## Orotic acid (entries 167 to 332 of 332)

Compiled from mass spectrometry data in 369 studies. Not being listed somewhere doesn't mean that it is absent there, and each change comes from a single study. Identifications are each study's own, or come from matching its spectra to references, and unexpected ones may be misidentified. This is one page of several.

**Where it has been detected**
- liver tumor (Mus musculus); 1 study
- colorectal tumor (Mus musculus); 1 study
- colonic contents (Mus musculus); 1 study
- J2 macrophages (Mus musculus); 1 study
- J2 macrophages (Mus musculus with Cowpox virus); 1 study
- brown adipocytes (Mus musculus); 1 study
- gut contents (Mus musculus); 1 study
- intestinal contents (Mus musculus with Escherichia coli); 1 study
- epididymal white adipose tissue (Mus musculus); 1 study
- skeletal muscle (Mus musculus); 1 study
- visceral white adipose tissue (Mus musculus); 1 study
- urine (Mus musculus); 1 study
- embryonic stem cells (Mus musculus); 1 study
- prostate (Mus musculus); 1 study
- placenta (Mus musculus); 1 study
- fetal serum (Mus musculus); 1 study
- striatum (Mus musculus); 1 study
- bone marrow-derived macrophages (Mus musculus); 1 study
- cultured cells (Mycobacterium tuberculosis); 1 study
- leaf (Nicotiana tabacum with Bacillus velezensis); 1 study
- leaf (Nicotiana tabacum); 1 study
- rumen fluid (Ovis aries); 1 study
- colonic contents (Ovis aries); 1 study
- milk (Ovis aries); 1 study
- feces (Panthera tigris altaica); 1 study
- rhizome (Paris fargesii); 1 study
- rhizome (Paris forrestii); 1 study
- rhizome (Paris polyphylla); 1 study
- rhizome (Paris polyphylla var. yunnanensis); 1 study
- mycelium (Penicillium italicum); 1 study
- cultured cells (Prochlorococcus marinus); 1 study
- colon (Rattus norvegicus); 1 study
- liver (Rattus norvegicus); 1 study
- intestinal contents (Rattus norvegicus); 1 study
- urine (Rattus norvegicus); 1 study
- INS-1 cells (Rattus norvegicus); 1 study
- NRK-49F cells (Rattus norvegicus); 1 study
- feces (Rhinolophus ferrumequinum); 1 study
- cultured cells (Streptococcus pyogenes); 1 study
- cultured cells (Streptomyces virginiae); 1 study
- embryo (Strongylocentrotus purpuratus); 1 study
- blood plasma (Sus scrofa); 1 study
- cervix (Sus scrofa); 1 study
- endometrium (Sus scrofa); 1 study
- colon contents (Sus scrofa); 1 study
- jejunum (Sus scrofa); 1 study
- liver (Sus scrofa); 1 study
- ileum (Sus scrofa); 1 study
- feces (Taeniopygia guttata); 1 study
- anther (Triticum aestivum with Fusarium graminearum); 1 study
- leaf (Vitis vinifera); 1 study
- leaf (Zea mays); 1 study
- pasture forage (microbial community); 1 study
- compost (microbial community with Agaricus bisporus); 1 study
- kefir (microbial community with Bos taurus); 1 study
- supragingival dental plaque (microbial community with Homo sapiens); 1 study
- hindgut (microbial community with Bombus terrestris); 1 study

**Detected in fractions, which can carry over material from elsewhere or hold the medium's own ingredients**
- cultured cells, culture medium (Aspergillus fumigatus); 1 study
- cultured cells, extracellular vesicles (Bacillus subtilis); 1 study
- root exudates (Brassica rapa); 1 study
- duodenum, mucus (Camelus bactrianus); 1 study
- jejunum, mucus (Camelus bactrianus); 1 study
- ileum, mucus (Camelus bactrianus); 1 study
- cultured cells, culture medium (Enterococcus faecalis); 1 study
- cultured cells, culture medium (Enterococcus faecium); 1 study
- cultured cells, outer membrane vesicles (Escherichia coli); 1 study
- culture medium (Escherichia coli); 1 study
- cultured cells, culture medium (Escherichia coli); 1 study
- Ect1/E6E7 cells, culture medium (Homo sapiens); 1 study
- Ect1/E6E7 cells, culture medium (Homo sapiens with Gardnerella vaginalis); 1 study
- Ect1/E6E7 cells, culture medium (Homo sapiens with Lactobacillus crispatus); 1 study
- End1/E6E7 cells, culture medium (Homo sapiens); 1 study
- End1/E6E7 cells, culture medium (Homo sapiens with Gardnerella vaginalis); 1 study
- End1/E6E7 cells, culture medium (Homo sapiens with Lactobacillus crispatus); 1 study
- VK2/E6E7 cells, culture medium (Homo sapiens); 1 study
- VK2/E6E7 cells, culture medium (Homo sapiens with Gardnerella vaginalis); 1 study
- VK2/E6E7 cells, culture medium (Homo sapiens with Lactobacillus crispatus); 1 study
- cultured cells, culture medium (Klebsiella aerogenes); 1 study
- cultured cells, culture medium (Lacticaseibacillus rhamnosus); 1 study
- cultured cells, culture medium (Lactobacillus crispatus); 1 study
- cultured cells, outer membrane vesicles (Lactococcus lactis); 1 study
- cultured cells, culture medium (Limosilactobacillus fermentum); 1 study
- cultured cells, culture medium (Morganella morganii); 1 study
- proximal colon, mucus (Mus musculus); 1 study
- mid colon, mucus (Mus musculus); 1 study
- MSIE cells, culture medium (Mus musculus); 1 study
- root, root exudates (Musa acuminata); 1 study
- cultured cells, culture medium (Proteus mirabilis); 1 study
- cultured cells, culture medium (Providencia stuartii); 1 study
- cultured cells, culture medium (Staphylococcus aureus); 1 study
- cultured cells, culture medium (Streptomyces sp. HU2014); 1 study
- synthetic bacterial community culture, culture medium (microbial community); 1 study

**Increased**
- ApcMin/+ vs wild type, both on a high-fat diet [blood serum of male mice on a 60% high-fat diet]: 4.5× (n=6)
- acoziborole-resistant vs wild type, both with acoziborole [cultured bloodstream-form Trypanosoma brucei Lister 427 cells]: 1.6× (n=4)
- DSS-induced colitis vs healthy control [cecal contents of C57 mice]: 5.3× (n=8)
- serum-free medium (24 h) vs serum-containing medium [human ciPTEC-14.4 conditionally immortalized proximal tubule epithelial cells]: 35× (n=6)
- left-sided tubular adenocarcinoma vs matched normal colon [left colon tissue from colorectal cancer patients]: 2.2× (n=10)
- ASN2 deletion vs wild type [Candida glabrata cells cultured in DMEM for 3 h]: 2.2× (n=6)
- nitrogen stress vs nutrient replete [cultured cells of the diatom Chaetoceros affinis CCMP159]: 4.3× (n=3)
- phosphorus stress vs nutrient replete [cultured cells of the raphidophyte Heterosigma akashiwo CCMP2393]: 2.9× (n=3)
- spxB mutant vs wild type [Streptococcus pneumoniae D39 cells grown in chemically defined medium]: 2.7× (n=6)
- spxB lctO double mutant vs wild type [Streptococcus pneumoniae D39 cells grown in chemically defined medium]: 6.9× (n=6)
- stationary phase (1 d) vs exponential phase, on glucose [Escherichia coli K-12 cells grown in shake flasks]: 9.4× (n=3)
- stationary phase (3 d) vs exponential phase, on glucose [Escherichia coli K-12 cells grown in shake flasks]: 15× (n=3)
- definitive endoderm vs pluripotent stem cells, wild type [definitive endoderm cells differentiated from human pluripotent stem cells vs human pluripotent stem cells]: quantified only in WT endoderm (n=8)
- maternal AgTL2 knockdown vs dsGFP control, embryos at 36-38 h after laying [embryos laid by blood-fed Anopheles gambiae females]: 63× (n=3)
- Pkm2 knockout (4-hydroxytamoxifen-induced Cre-ER) vs wild type [immortalized mouse embryonic fibroblasts (Pkm2 floxed, Cre-ER)]: 3× (n=4)
- high vs low responders to metformin [feces of people taking metformin]: 3.6× (n=23)
- RIOK1 knockout vs control [human HCCLM3 hepatocellular carcinoma cells]: 2× (n=5)
- myocardial ischemia-reperfusion (infarct border zone) vs sham [left ventricular myocardium of male C57BL/6J mice]: 2× (n=8)
- high-fat diet vs control diet [intestinal contents of largemouth bass (Micropterus salmoides)]: 3.2× (n=6)
- cowpox virus infection (MOI 0.5, 24 h) vs uninfected [immortalized mouse J2 macrophages]: 1.7× (n=6)
- cultivar Emerald Tassels vs Coral Fountain [leaves of 2-month-old greenhouse-grown Amaranthus caudatus plants]: 4.3× (n=3)
- esca scorched vs chlorotic leaves [leaves of field-grown Vitis vinifera 'Malvasia Fina' vines]: 1.7× (n=6)
- BCR knockout vs wild type, both with oligomycin (1 µM overnight) [human Ramos Burkitt lymphoma cells]: 22× (n=4)
- gradual NaCl up to 150 mM vs no added salt [shoots of Lotus japonicus MG-20 plants]: 1.7× (n=6)
- acute wound edge day 1 vs unwounded skin [skin biopsies from the lower leg of older human adults]: 3.4× (n=13)
- acute wound edge day 7 vs unwounded skin [skin biopsies from the lower leg of older human adults]: 2.6× (n=13)
- chronic venous ulcer edge vs unwounded skin [skin biopsies from the lower leg of older human adults]: 6.3× (n=9)
- 120 d storage at 12 °C vs at harvest [taproots of greenhouse-grown sugarbeet (Beta vulgaris) plants]: 4× (n=6)
- live G. vaginalis vs untreated [culture supernatant of human THP-1 monocytic cells]: 43× (n=3)
- high sugar diet (7 days) vs control diet, both fasted [bodies (thorax and abdomen) of adult male Drosophila melanogaster (w1118CS)]: 1.8× (n=5)

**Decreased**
- 10 mM lactic acid vs control medium (12 days) [human T cells expanded in culture from peripheral blood mononuclear cells after anti-CD3/CD28 activation]: 34× (n=4)
- HD871-1 (36 h) vs DMSO vehicle [axenic amastigotes of Leishmania mexicana]: 8.1× (n=4)
- podophyllotoxin (20 mg/kg/day) vs control [serum of Sprague-Dawley rats]: 3× (n=7)
- Envigo (hyperparasitemia-susceptible) vs Jackson (resistant) vendor mice [blood serum of 7-week-old female C57BL/6 mice]: 1.6× (n=6)
- creatine supplementation vs none, both LPS-stimulated in dialyzed-serum medium [LPS-stimulated bone marrow-derived dendritic cells of mice]: 2.4× (n=3)
- intestinal Muc2 knockout vs wild type, both with cerulein-induced acute pancreatitis [cecal contents of mice]: 1.9× (n=5)
- gliadin gavage vs vehicle, both with DSS colitis [cecal contents of male mice with DSS-induced colitis]: 2.8× (n=6)
- uric acid (6400 µmol/L, 48 h) vs MRS medium alone [conditioned MRS medium of Lacticaseibacillus rhamnosus M2b cultures]: 2× (n=6)
- 1 mM L-asparagine vs unsupplemented, both ASN2 deletion [Candida glabrata cells cultured in DMEM for 3 h]: 1.5× (n=6)
- pooled human serum vs RPMI medium (2 h) [cells of the clinical Escherichia coli isolate B36]: 14× (n=6)
- pooled human serum vs RPMI medium (2 h) [cells of the clinical Escherichia coli isolate MS14386]: 5× (n=6)
- pooled human serum vs RPMI medium (2 h) [cells of the clinical Escherichia coli isolate MS14387]: 11× (n=6)
- pooled human serum (2 h) vs RPMI 1640 medium, strain AJ218 [cells of Klebsiella pneumoniae clinical isolate AJ218]: 3.2× (n=6)
- pooled human serum (2 h) vs RPMI 1640 medium, strain KPC2 [cells of Klebsiella pneumoniae clinical isolate KPC2]: 1.8× (n=6)
- pooled human serum vs RPMI 1640 medium [cells of Streptococcus pyogenes strain HKU419 (M1T1)]: 15× (n=6)
- pooled human serum vs RPMI 1640 medium [cells of Streptococcus pyogenes strain 5448 (M1T1)]: 18× (n=6)
- pooled human serum vs RPMI 1640 medium [cells of Streptococcus pyogenes strain SP444 (M4)]: 34× (n=6)
- pooled human serum vs RPMI 1640 medium [cells of Streptococcus pyogenes strain PS006 (M28)]: 12× (n=6)
- pooled human serum vs RPMI 1640 medium [cells of Streptococcus pyogenes strain PS003 (M77)]: 5.6× (n=6)
- manganese stress vs untreated [Streptococcus pneumoniae D39 cells grown in chemically defined medium]: 5.8× (n=6)
- NCM3722 vs BW25113, both on glucose [Escherichia coli K-12 cells grown in shake flasks]: 88× (n=3)
- 22-24 h vs 4-6 h after laying, dsGFP control embryos [embryos laid by blood-fed Anopheles gambiae females]: 7.2× (n=3)
- 36-38 h vs 4-6 h after laying, dsGFP control embryos [embryos laid by blood-fed Anopheles gambiae females]: 11× (n=3)
- Fu brick tea polysaccharides vs untreated, both with DSS-induced colitis [feces of C57BL/6J mice]: 2.4× (n=5)
- cefaclor exposure vs no antibiotic [feces of male C57BL/6J mice]: 2.7× (n=10)
- functional constipation vs healthy [feces of adults]: 3.6× (n=21)
- black rice varieties vs red rice varieties [mature unmilled grains of Asian rice (Oryza sativa) varieties]: 2× (n=24)
- P. syringae infection 12 h vs 0 h, Col-0 [rosette leaves of four-week-old Arabidopsis thaliana plants]: 1.6× (n=6)
- high-fat diet vs standard diet, wild type [liver of adult male C57BL/6J mice]: 2.5× (n=5)
- high-fat diet vs standard diet, NQO1 transgenic [liver of adult male C57BL/6J mice]: 2.3× (n=5)
- manganese exposure vs vehicle, postnatal day 56 [liver of C57BL/6 mice]: 2× (n=6)
- methylation-defective PKM2 (3RK) vs wild-type PKM2, both re-expressed in PKM2 knockout cells [human MCF-7 breast cancer cells]: 2.8× (n=4)
- 2 mM butyrate (2 days) vs untreated [culture medium (<3 kDa fraction) of immortalized mouse small intestinal epithelial (MSIE) cells]: 1.8× (n=4)
- MMD knockout vs non-targeting control [human OVCAR-8 ovarian carcinoma cells]: 2.7× (n=3)
- Hi-MYC vs wild type, both on control diet [dorsolateral prostate lobes of 24-week-old FVB mice]: 8.9× (n=6)
- Hi-MYC vs wild type, both on high-fat diet [dorsolateral prostate lobes of 24-week-old FVB mice]: 4.1× (n=6)
- 4-day antibiotics vs untreated, proximal colon [mucus layer scraped from the proximal colon of mice]: 3.1× (n=8)
- oligomycin (1 µM overnight) vs untreated, wild type [human Ramos Burkitt lymphoma cells]: 34× (n=4)
- high-protein low-oil substitution line vs Suinong14 [roots of Glycine max plants at 85 days]: 1.9× (n=6)
- L. salivarius KS1018 1.5 × 10^9 CFU/day (56 days) vs no probiotic [rumen fluid of male Hu lambs]: 4.8× (n=7)
- gradual NaCl up to 150 mM vs no added salt [shoots of Lotus corniculatus var. San Gabriel plants]: 1.7× (n=6)
- gradual NaCl up to 150 mM vs no added salt [shoots of Lotus japonicus Gifu B129 plants]: 1.9× (n=6)
- gradual NaCl up to 150 mM vs no added salt [shoots of Lotus uliginosus LE G27 plants]: 2.4× (n=5)
- NITD246 (2.5 h) vs DMSO [magnet-purified trophozoite-stage Plasmodium falciparum 3D7-infected human red blood cells]: 6.1× (n=5)